# delta-CEHC

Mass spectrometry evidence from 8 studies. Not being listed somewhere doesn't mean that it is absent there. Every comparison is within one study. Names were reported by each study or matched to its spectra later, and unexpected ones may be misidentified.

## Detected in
* blood plasma (Homo sapiens) — 3 studies
* urine (Homo sapiens) — 2 studies
* blood serum (Homo sapiens) — 2 studies
* feces (Homo sapiens) — 1 study

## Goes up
* urine (spot and 24-h) of adults in an inpatient feeding trial; ultra-processed diet vs unprocessed diet (2 weeks each, crossover): 2.7× (n=20)